== Phe-Phe ==

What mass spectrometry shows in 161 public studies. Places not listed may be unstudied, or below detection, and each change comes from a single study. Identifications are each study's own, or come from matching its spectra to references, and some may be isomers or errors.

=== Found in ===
- feces (Mus musculus); 26 studies
- feces (Homo sapiens); 12 studies
- blood plasma (Homo sapiens); 7 studies
- blood serum (Homo sapiens); 5 studies
- cecal contents (Mus musculus); 5 studies
- saliva (Homo sapiens); 4 studies
- intestinal contents (Mus musculus); 4 studies
- colon contents (Mus musculus); 4 studies
- liver (Mus musculus); 3 studies
- colon (Mus musculus); 3 studies
- cecal contents (Gallus gallus); 2 studies
- intestinal contents (Larimichthys crocea); 2 studies
- intestinal contents (Acrossocheilus fasciatus); 1 study
- salivary gland (Aedes aegypti); 1 study
- cultured cells (Alexandrium pacificum); 1 study
- jejunal contents (Anas platyrhynchos); 1 study
- feces (Andrias davidianus); 1 study
- abdomen (Apis mellifera); 1 study
- root (Arabidopsis thaliana); 1 study
- leaf (Arabidopsis thaliana); 1 study
- leaf (Arabidopsis thaliana with Botrytis cinerea); 1 study
- whole plant (Arabidopsis thaliana); 1 study
- mycelium (Aspergillus fumigatus); 1 study
- fruiting body (Auricularia heimuer); 1 study
- leaf (Avena sativa); 1 study
- jejunum (Bos grunniens); 1 study
- jejunum (Bos grunniens with Escherichia coli); 1 study
- jejunum (Bos grunniens with Escherichia coli with Pediococcus pentosaceus); 1 study
- feces (Bos taurus); 1 study
- jejunal contents (Bos taurus); 1 study
- rectal contents (Bos taurus); 1 study
- rumen fluid (Bos taurus); 1 study
- semen (Capra hircus); 1 study
- testis (Capra hircus); 1 study
- rectal contents (Capra hircus); 1 study
- rumen fluid (Capra hircus); 1 study
- shoot apical meristem (Carica papaya); 1 study
- feces (Cervus elaphus); 1 study
- antler tip mesenchyme (Cervus nippon); 1 study
- seed (Chenopodium quinoa); 1 study
- intestine (Ctenopharyngodon idella); 1 study
- intestinal contents (Cyprinus carpio); 1 study
- hindgut (Cyprinus carpio); 1 study
- hindgut (Cyprinus carpio with Aeromonas hydrophila); 1 study
- larva (Danio rerio); 1 study
- brain (Eleutheronema tetradactylum); 1 study
- intestine (Eleutheronema tetradactylum); 1 study
- liver (Eleutheronema tetradactylum); 1 study
- cultured cells (Escherichia coli); 1 study
- cecum (Gallus gallus); 1 study
- jejunal contents (Gallus gallus); 1 study
- colorectal tumor (Homo sapiens); 1 study
- HepG2 cells (Homo sapiens); 1 study
- HCT116 cells (Homo sapiens); 1 study
- bronchoalveolar lavage fluid (Homo sapiens); 1 study
- HEK293 cells (Homo sapiens); 1 study
- diabetic foot ulcer (Homo sapiens with Staphylococcus aureus); 1 study
- A549 cells (Homo sapiens); 1 study
- A549 cells (Homo sapiens with Alphainfluenzavirus influenzae); 1 study
- biliary organoids (Homo sapiens); 1 study
- A2780/DDP cells (Homo sapiens); 1 study
- colorectum (Homo sapiens); 1 study
- hepatopancreas (Macrobrachium rosenbergii); 1 study
- intestinal contents (Micropterus salmoides); 1 study
- duodenal contents (Mus musculus); 1 study
- jejunal contents (Mus musculus); 1 study
- ileal contents (Mus musculus); 1 study
- oral squamous cell carcinoma (Mus musculus); 1 study
- hepatocellular carcinoma (Mus musculus); 1 study
- jejunum (Mus musculus); 1 study
- feces (Mus musculus with Saccharomyces boulardii); 1 study
- intestine (Mus musculus); 1 study
- colonic contents (Mus musculus); 1 study
- gut contents (Mus musculus); 1 study
- intestinal contents (Mus musculus with Escherichia coli); 1 study
- leaf (Nicotiana benthamiana); 1 study
- root (Nicotiana tabacum); 1 study
- liver (Oncorhynchus mykiss); 1 study
- rumen fluid (Ovis aries); 1 study
- feces (Ovis aries); 1 study
- longissimus dorsi muscle (Ovis aries); 1 study
- feces (Panthera tigris altaica); 1 study
- gill (Penaeus vannamei); 1 study
- mycelium (Penicillium italicum); 1 study
- cecal contents (Rattus norvegicus); 1 study
- blood plasma (Rattus norvegicus); 1 study
- feces (Rattus norvegicus); 1 study
- intestine (Seriola dumerili); 1 study
- intestinal contents (Siniperca chuatsi); 1 study
- jejunum (Sus scrofa); 1 study
- sausage (Sus scrofa); 1 study
- feces (Trachemys scripta elegans); 1 study
- compost (microbial community with Agaricus bisporus); 1 study
- fermented vegetable (microbial community with Brassica napus with Allium chrysanthum); 1 study

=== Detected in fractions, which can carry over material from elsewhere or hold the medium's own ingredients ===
- cell suspension culture, soluble fraction (Arabidopsis thaliana); 1 study
- cultured cells, culture medium (Aspergillus fumigatus); 1 study
- cultured cells, culture medium (Bacillus subtilis); 1 study
- cultured cells, culture medium (Enterococcus faecium); 1 study
- cultured cells, culture medium (Lacticaseibacillus rhamnosus); 1 study
- leaf surface, surface exudates (Lactuca sativa with Escherichia coli); 1 study
- cultured cells, culture medium (Limosilactobacillus fermentum); 1 study
- cultured cells, culture medium (Myxococcus xanthus); 1 study
- cultured cells, culture medium (Rhizopus microsporus); 1 study
- cultured cells, culture medium (Saccharomyces cerevisiae); 1 study
- cultured cells, culture medium (Streptomyces sp. HU2014); 1 study

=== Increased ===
- human blood serum | lung cancer vs pulmonary tuberculosis | 2.3× (n=76)
- caecal contents of juvenile BALB/c mice | LPS+OVA airway inflammation vs PBS control, females | 2.2× (n=5)
- feces of mice | DSS-induced colitis vs healthy | 2× (n=9)
- Huang Suan fermented vegetable made from young rapeseed pods and Allium chrysanthum | fermentation day 5 vs day 0 | 1.9× (n=3)
- Huang Suan fermented vegetable made from young rapeseed pods and Allium chrysanthum | fermentation day 10 vs day 0 | 1.7× (n=3)
- Huang Suan fermented vegetable made from young rapeseed pods and Allium chrysanthum | fermentation day 15 vs day 0 | 3.1× (n=3)
- Huang Suan fermented vegetable made from young rapeseed pods and Allium chrysanthum | fermentation day 20 vs day 0 | 2.9× (n=3)
- intestinal contents of seven-month-old male farmed large yellow croaker (Larimichthys crocea) | high vs low muscle elasticity, males | 11× (n=3)
- lyophilized dairy products made from cow's milk | yogurt (fermented) vs non-fermented milk | quantified only in yogurt (n=5)
- preservative-free low-temperature pork sausage in natural porcine casing | storage at 20 °C for 4 days vs day 0 | 2.5× (n=6)
- preservative-free low-temperature pork sausage in natural porcine casing | storage at 20 °C for 6 days vs day 0 | 11× (n=6)
- preservative-free low-temperature pork sausage in natural porcine casing | storage at 20 °C for 8 days vs day 0 | 19× (n=6)
- preservative-free low-temperature pork sausage in natural porcine casing | storage at 20 °C for 10 days vs day 0 | 20× (n=6)
- preservative-free low-temperature pork sausage in natural porcine casing | storage at 20 °C for 12 days vs day 0 | 27× (n=6)

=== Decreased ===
- human blood serum | pulmonary tuberculosis vs healthy | 1.5× (n=76)
- blood serum of adults | end-stage renal disease vs healthy | 1.8× (n=68)
- brain heart infusion broth culture medium of Fusobacterium mortiferum ATCC 25557 | broth after Fusobacterium mortiferum growth vs uninoculated broth | 3.7× (n=4)
- conditioned MRS medium of Lacticaseibacillus rhamnosus M2b cultures | uric acid (6400 µmol/L, 48 h) vs MRS medium alone | 3× (n=6)
- feces of male C57BL/6J mice | cefaclor exposure vs no antibiotic | 2.2× (n=10)
- feces of mice | Hypsizygus marmoreus vs none, both on a high-fat diet | 2× (n=5)
- liver of young male C57BL/6J mice | 2-h nighttime restricted feeding vs ad libitum regular diet | 1.6× (n=5)
- liver of young male C57BL/6J mice | 30% cellulose fiber diet vs regular diet | 2.1× (n=5)
- liver of young male C57BL/6J mice | modified 30% cellulose fiber diet vs regular diet | 2.2× (n=5)
- liver of young male C57BL/6J mice | 30% inulin fiber diet vs regular diet | 1.8× (n=5)
- liver of young male C57BL/6J mice | modified 30% inulin fiber diet vs regular diet | 1.6× (n=5)
- roots of soil-grown Arabidopsis thaliana plants | rsl2 rsl4 double mutant vs wild type Col-0 | 2.1× (n=3)
- roots of Nicotiana tabacum plants grown in rhizoboxes | chemical plus organic fertilizer vs chemical fertilizer alone | 1.7× (n=3)

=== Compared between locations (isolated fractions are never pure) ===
- Mus musculus | colonic vs duodenal contents, control mice | 17× lower (n=6)